**Plasma fatty acid composition of antibiotic-treated mice given a saline gavage**

Mice were given antibiotics to deplete their gut bacteria and then a single oral gavage of sterile saline, the control for transplanting the gut bacterium Bacteroides thetaiotaomicron, which can make palmitic acid. Citrated blood plasma was extracted with dichloromethane–methanol. The lipids were converted to fatty acid methyl esters and quantified against standard curves by gas chromatography–mass spectrometry. Because the lipid extract was methylated, the values cover esterified fatty acids from triglycerides, phospholipids and cholesteryl esters as well as free fatty acids.

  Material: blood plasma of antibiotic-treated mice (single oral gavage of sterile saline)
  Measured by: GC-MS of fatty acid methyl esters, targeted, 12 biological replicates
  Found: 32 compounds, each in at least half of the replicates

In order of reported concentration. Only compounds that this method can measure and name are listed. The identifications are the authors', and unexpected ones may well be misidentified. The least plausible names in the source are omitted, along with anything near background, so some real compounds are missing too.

rank	molecule
1	Palmitic acid
2	Linoleic acid
3	Oleic acid
4	Arachidonic acid
5	Stearic acid
6	Dihomo-gamma-linolenic acid
7	Palmitoleic acid
8	Docosapentaenoic acid
9	alpha-Linolenic acid
10	FA 20:1
11	Heptadecanoic acid
12	gamma-Linolenic acid
13	FA 20:2
14	Arachidic acid
15	Myristic acid
16	Pentadecanoic acid
17	Adrenic acid
18	FA 22:5
19	FA 20:3
20	Elaidic acid
21	FA 22:2
22	FA 17:1
23	Erucic acid
24	Lignoceric acid
25	EPA
26	Lauric acid
27	Heneicosanoic acid
28	Tricosanoic acid
29	Myristoleic acid
30	Caprylic acid
31	Capric acid
32	Caproic acid

Palmitic, linoleic, oleic, arachidonic and stearic acids lead the list, the usual main fatty acids of mammalian plasma lipids.